Title: Annotated metabolites in developing secondary xylem of SCAMP3 RNAi and wild-type hybrid aspen

Secretory carrier-associated membrane proteins (SCAMPs) are conserved membrane proteins that take part in vesicle trafficking between the Golgi, plasma membrane and endosomes. Hybrid aspen (Populus tremula x tremuloides, clone T89) was transformed with a 35S-driven hairpin construct that silences SCAMP3, and three independent RNAi lines were grown alongside wild-type trees in a greenhouse for two months. Living developing xylem was scraped from peeled stems and extracted for untargeted reversed-phase LC-MS in negative ion mode. Only the subset of features with compound annotations is compared here.

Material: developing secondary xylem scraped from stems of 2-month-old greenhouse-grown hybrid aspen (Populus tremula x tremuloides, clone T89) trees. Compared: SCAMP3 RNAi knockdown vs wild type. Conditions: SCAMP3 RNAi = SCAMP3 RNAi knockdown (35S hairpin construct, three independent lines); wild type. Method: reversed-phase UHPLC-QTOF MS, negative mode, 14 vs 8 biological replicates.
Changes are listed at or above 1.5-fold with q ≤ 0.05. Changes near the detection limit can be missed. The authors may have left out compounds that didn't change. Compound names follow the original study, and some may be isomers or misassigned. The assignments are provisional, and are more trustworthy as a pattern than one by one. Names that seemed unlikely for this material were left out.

Of 11 compounds tested, 2 were higher and none lower in “SCAMP3 RNAi” than in “wild type”.

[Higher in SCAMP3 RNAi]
Compound,Factor
Suberic acid,2.9x
DGDG 36:5,1.6x

Suberic acid is a C8 dicarboxylic acid named after cork; suberin's own aliphatic monomers are mainly longer-chain (C16–C24) hydroxy and dicarboxylic acids. The galactolipid DGDG 36:5 belongs mainly to plastid membranes.